## PE P-34:0

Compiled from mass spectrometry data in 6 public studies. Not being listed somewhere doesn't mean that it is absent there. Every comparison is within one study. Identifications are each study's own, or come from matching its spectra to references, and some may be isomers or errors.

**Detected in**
skeletal muscle (Homo sapiens) — 1 study
heart left ventricle (Homo sapiens) — 1 study
breast milk (Homo sapiens) — 1 study
gastrocnemius muscle (Mus musculus) — 1 study
heart (Mus musculus) — 1 study
brown adipose tissue (Mus musculus) — 1 study